== Lysophosphatidylcholines and phosphatidylcholine detected in human plasma from psoriasis patients and healthy controls (positive ion mode) ==

Fasting EDTA plasma from people with new-onset, untreated psoriasis and from healthy volunteers was extracted with isopropanol. The extracts were analysed by reversed-phase liquid chromatography with high-resolution mass spectrometry in positive ion mode, where choline-containing phospholipids ionize well. Lysophosphatidylcholines (LPC) carry a single fatty acyl chain and are formed mainly when phospholipases remove one chain from phosphatidylcholine (PC).

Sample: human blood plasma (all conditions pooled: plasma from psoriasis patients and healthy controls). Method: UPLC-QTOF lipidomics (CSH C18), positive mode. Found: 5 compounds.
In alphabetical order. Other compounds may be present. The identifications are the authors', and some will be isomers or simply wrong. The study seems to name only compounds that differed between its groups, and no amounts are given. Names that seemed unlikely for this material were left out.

- LPC 16:0
- LPC 17:0
- LPC 18:0
- LPC 22:6
- PC 18:0_18:1

Most entries are lysophosphatidylcholines with saturated chains (16:0, 17:0, 18:0) or docosahexaenoate (22:6), alongside one diacyl PC. The names cover only the features the study chose to identify, which were those differing between patients and controls, so the list is a small selection and not a full inventory of plasma lipids.